**Ser-Asn**

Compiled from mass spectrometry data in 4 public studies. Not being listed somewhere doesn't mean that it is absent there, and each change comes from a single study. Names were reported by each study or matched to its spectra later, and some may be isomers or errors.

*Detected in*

* intestinal contents (Cyprinus carpio) [1 study]
* tumor-associated macrophages (Mus musculus) [1 study]
* intestinal contents (Mus musculus) [1 study]

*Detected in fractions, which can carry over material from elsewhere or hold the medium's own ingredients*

* cultured cells, culture medium (Rhizopus microsporus) [1 study]